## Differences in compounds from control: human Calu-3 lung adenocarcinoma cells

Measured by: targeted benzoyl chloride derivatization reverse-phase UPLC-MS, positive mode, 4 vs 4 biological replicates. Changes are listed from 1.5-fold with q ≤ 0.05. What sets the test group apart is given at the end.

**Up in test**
molecule,fold change,replicates agreeing
Glucose,17×,4/4
S-Adenosylmethionine,9.5×,4/4
5'-Methylthioadenosine,7.1×,4/4
Adenosine,5.3×,4/4
S-Adenosylhomocysteine,3.9×,4/4
Spermine,2.1×,4/4
N1-Acetylspermidine,1.9×,4/4
Tyrosine,1.8×,4/4
Ornithine,1.8×,4/4
Asparagine,1.8×,4/4
Lysine,1.7×,4/4
Spermidine,1.7×,4/4
Arginine,1.7×,4/4
2-Aminobutyric acid,1.7×,4/4
Serine,1.6×,4/4
Glycine,1.6×,4/4
Citrulline,1.5×,4/4

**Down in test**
metabolite,fold change,replicates agreeing
N-Acetylputrescine,1.7×,4/4

The two groups: 10 µM niclosamide vs DMSO vehicle, both SARS-CoV-2-infected (24 h). Calu-3 is a human lung adenocarcinoma cell line that SARS-CoV-2 infects readily and that mounts an interferon response. Here the cells were infected with SARS-CoV-2 at an MOI of 0.1 for 24 hours while exposed to either 10 µM niclosamide or the DMSO vehicle. Niclosamide is an anthelmintic drug that uncouples mitochondrial respiration and is reported to promote autophagy by stabilising Beclin-1. Amine-containing metabolites were benzoylated and measured by targeted LC-MS against authentic standards, with values scaled to cell number.

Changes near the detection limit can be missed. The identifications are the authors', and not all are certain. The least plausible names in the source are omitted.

Apart from glucose, the strongest rises fall on the methionine cycle and its by-products: S-adenosylmethionine, 5'-methylthioadenosine, S-adenosylhomocysteine and adenosine all go up several-fold. Spermine, spermidine and N1-acetylspermidine rise more modestly, while N-acetylputrescine falls. Intracellular glucose shows the largest increase, which fits a drug that disrupts mitochondrial energy production, although these measurements alone cannot establish the cause.